LPE O-18:2

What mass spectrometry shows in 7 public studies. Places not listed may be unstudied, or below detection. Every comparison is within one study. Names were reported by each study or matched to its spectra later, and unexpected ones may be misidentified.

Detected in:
  blood plasma (Bos taurus)  1 study
  blood serum (Felis catus)  1 study
  blood plasma (Homo sapiens)  1 study
  lung (Homo sapiens)  1 study
  brown adipose tissue (Mus musculus)  1 study
  brain (Mus musculus)  1 study
  alveolar macrophages (Mus musculus)  1 study